His-Asn

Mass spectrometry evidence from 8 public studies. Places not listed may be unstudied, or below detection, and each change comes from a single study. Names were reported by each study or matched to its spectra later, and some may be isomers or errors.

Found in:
feces (Mus musculus)  2 studies
whole body (Anopheles coluzzii with Plasmodium falciparum)  1 study
whole larva (Bombyx mori)  1 study
hindgut (Cyprinus carpio)  1 study
hindgut (Cyprinus carpio with Aeromonas hydrophila)  1 study
blood serum (Homo sapiens)  1 study
liver (Mus musculus)  1 study
intestinal contents (Mus musculus)  1 study
intestinal contents (Mus musculus with Escherichia coli)  1 study